== Diphosphoglyceric acid ==

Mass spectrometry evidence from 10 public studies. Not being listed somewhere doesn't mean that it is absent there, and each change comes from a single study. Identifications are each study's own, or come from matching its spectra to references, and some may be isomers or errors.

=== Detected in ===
- blood (Homo sapiens); 7 studies
- red blood cells (Homo sapiens); 3 studies
- liver (Mus musculus); 2 studies
- cultured cells (Schizosaccharomyces pombe); 2 studies
- blood plasma (Homo sapiens); 1 study
- U2OS cells (Homo sapiens); 1 study
- blood (Mus musculus); 1 study
- C2C12 cells (Mus musculus); 1 study

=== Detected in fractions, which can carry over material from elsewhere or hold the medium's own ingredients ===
- red blood cells, erythrocytes (Homo sapiens); 1 study

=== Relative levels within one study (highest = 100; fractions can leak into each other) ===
- Homo sapiens: red blood cells 100, blood 69, blood plasma 1

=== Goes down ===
- 20 µM resveratrol (4 h) vs untreated [myotubes differentiated in culture from mouse C2C12 myoblasts]: 1.5x (n=3)
- 200 µM resveratrol (4 h) vs untreated [myotubes differentiated in culture from mouse C2C12 myoblasts]: 2x (n=3)

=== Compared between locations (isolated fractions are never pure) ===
- plasma vs whole blood [Homo sapiens]: 1400x lower (n=4)
- liver vs dorsal skin, both after ethanol alone [Mus musculus]: 36x higher (n=3)
- red blood cells vs plasma, after 10 h fasting [Homo sapiens]: 2400x higher (n=4)
- red blood cells vs plasma [Homo sapiens]: 430x higher (n=3)
- red blood cell fraction vs plasma [Homo sapiens]: 1600x higher (n=4)